Title: Stigmasterol

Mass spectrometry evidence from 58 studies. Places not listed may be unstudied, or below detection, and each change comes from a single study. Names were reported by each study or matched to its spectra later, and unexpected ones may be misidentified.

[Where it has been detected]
- feces (Homo sapiens) — 9 studies
- feces (Mus musculus) — 7 studies
- cecal contents (Mus musculus) — 3 studies
- leaf (Nicotiana tabacum) — 2 studies
- tuber (Solanum tuberosum) — 2 studies
- leaf (Amaranthus caudatus) — 1 study
- leaf (Amaranthus cruentus) — 1 study
- leaf (Amaranthus hypochondriacus) — 1 study
- root (Arabidopsis thaliana) — 1 study
- taproot (Beta vulgaris) — 1 study
- seed (Chenopodium quinoa) — 1 study
- needle (Cryptomeria fortunei) — 1 study
- feces (Felis catus) — 1 study
- root (Fragaria x ananassa) — 1 study
- blood plasma (Homo sapiens) — 1 study
- leaf (Hordeum vulgare) — 1 study
- flower (Kalanchoe fedtschenkoi) — 1 study
- shoot tip (Kalanchoe fedtschenkoi) — 1 study
- root tip (Kalanchoe fedtschenkoi) — 1 study
- stem (Kalanchoe fedtschenkoi) — 1 study
- whole plant (Lemna aequinoctialis) — 1 study
- root (Medicago sativa) — 1 study
- seed (Medicago truncatula) — 1 study
- intestinal contents (Mus musculus) — 1 study
- colonic contents (Mus musculus) — 1 study
- colon contents (Mus musculus) — 1 study
- leaf (Nicotiana tabacum with Bacillus velezensis) — 1 study
- grain (Oryza sativa) — 1 study
- seed (Oryza sativa) — 1 study
- rumen contents (Ovis aries) — 1 study
- fruit (Panax ginseng) — 1 study
- leaf (Pisum sativum) — 1 study
- feces (Rattus norvegicus) — 1 study
- cecal contents (Rattus norvegicus) — 1 study
- flower (Salix songarica) — 1 study
- leaf (Salix songarica) — 1 study
- ovary (Solanum lycopersicum) — 1 study
- whole plant (Spirodela polyrhiza) — 1 study
- flower (Vitex negundo) — 1 study
- stem (Vitex negundo) — 1 study
- leaf (Vitex negundo) — 1 study
- leaf (Vitis vinifera) — 1 study
- leaf (Zea mays) — 1 study
- soil (microbial community) — 1 study
- rhizosphere soil (microbial community with Solanum lycopersicum) — 1 study
- rhizosphere soil (microbial community with Solanum lycopersicum with Ralstonia solanacearum) — 1 study
- rhizosphere soil (microbial community) — 1 study
- rhizosphere soil (microbial community with Glycine max) — 1 study

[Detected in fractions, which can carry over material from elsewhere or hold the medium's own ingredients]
- root, root exudate (Prunus persica) — 1 study

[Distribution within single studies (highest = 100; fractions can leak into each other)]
- Vitex negundo: stem 100, leaf 40, flower 17

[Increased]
- 56 days (pod filling) vs 42 days (flowering), uninoculated, in youngest fully developed leaves of pea (Pisum sativum cv. Finale) plants grown under phosphate deficiency: 3.2-fold (n=6)

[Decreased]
- cultivar Hopi Red Dye vs Golden Giant, in leaves of 2-month-old greenhouse-grown Amaranthus cruentus plants: 1.6-fold (n=3)
- pollinated vs unpollinated, 2 days after anthesis, wild type, in ovaries of Solanum lycopersicum cv. Micro-Tom plants: 6.7-fold (n=6)
- pollinated vs unpollinated, 4 days after anthesis, wild type, in ovaries of Solanum lycopersicum cv. Micro-Tom plants: 5.7-fold (n=6)
- procera mutant vs wild type, at anthesis, in ovaries of Solanum lycopersicum cv. Micro-Tom plants: 2.5-fold (n=6)
- procera mutant vs wild type, unpollinated, 2 days after anthesis, in ovaries of Solanum lycopersicum cv. Micro-Tom plants: 13-fold (n=6)
- procera mutant vs wild type, unpollinated, 4 days after anthesis, in ovaries of Solanum lycopersicum cv. Micro-Tom plants: 6.4-fold (n=6)
- 5 d rewatering after drought vs drought, cultivar WL168, in roots of alfalfa (Medicago sativa) seedlings: 3.6-fold (n=6)
- 1 µM coronatine from day 0 vs untreated, harvested on day 27, in whole plants of Lemna paucicostata (Lemna aequinoctialis) grown in liquid half-strength MS medium: 1.9-fold (n=4)

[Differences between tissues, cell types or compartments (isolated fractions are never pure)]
- flower vs stem, in Vitex negundo: 5.8-fold lower (n=3)
- flower vs leaf, in Vitex negundo: 2.4-fold lower (n=3)
- stem vs leaf, in Vitex negundo: 2.2-fold higher (n=3)
- stem vs mature leaf, in Kalanchoe fedtschenkoi: 5.2-fold higher (n=3)